**Phospholipids in human SU-DHL-6 lymphoma cells after 1 µM imidazole ketone erastin versus DMSO (negative-ion lipidomics)**

SU-DHL-6 is a human diffuse large B cell lymphoma cell line. Imidazole ketone erastin (IKE) is a metabolically stable erastin analogue that blocks system xc-, the cystine-glutamate antiporter. Blocking it starves cells of cysteine, depletes glutathione and allows lipid peroxidation, which leads to the iron-dependent cell death called ferroptosis. Cells were exposed to IKE or the DMSO vehicle for 24 hours, and lipid extracts were profiled by liquid chromatography–mass spectrometry in negative ion mode.

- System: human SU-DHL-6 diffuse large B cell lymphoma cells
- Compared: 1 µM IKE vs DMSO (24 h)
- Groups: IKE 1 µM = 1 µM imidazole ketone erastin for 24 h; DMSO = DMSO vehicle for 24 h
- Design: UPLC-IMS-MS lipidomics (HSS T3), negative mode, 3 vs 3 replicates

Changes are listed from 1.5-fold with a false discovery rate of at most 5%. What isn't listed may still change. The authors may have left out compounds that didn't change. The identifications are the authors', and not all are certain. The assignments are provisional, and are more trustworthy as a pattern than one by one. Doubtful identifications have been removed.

Of 12 compounds tested, none was higher and 10 lower in “IKE 1 µM” than in “DMSO”.

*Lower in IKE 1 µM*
LPC 18:0: 2-fold; PC 16:0_22:6: 2-fold; PE P-18:1/20:4: 1.9-fold; PE 16:0_18:0: 1.9-fold; LPC 16:0: 1.9-fold; PE 18:0_20:4: 1.7-fold; PE P-18:0/22:6: 1.7-fold; PE 18:1_20:4: 1.6-fold; PC 16:0_16:0: 1.6-fold; PC 16:0_18:1: 1.5-fold.

Many of the lower species carry arachidonoyl (20:4) or docosahexaenoyl (22:6) chains, including plasmalogen PE, and these polyunsaturated phospholipids are the main substrates of peroxidation in ferroptosis. Saturated and monounsaturated species such as PC 16:0_16:0, PC 16:0_18:1 and lysophosphatidylcholines also fell, so the decrease is not confined to polyunsaturated lipids. The table covers a preselected set of annotated features rather than the full lipidome.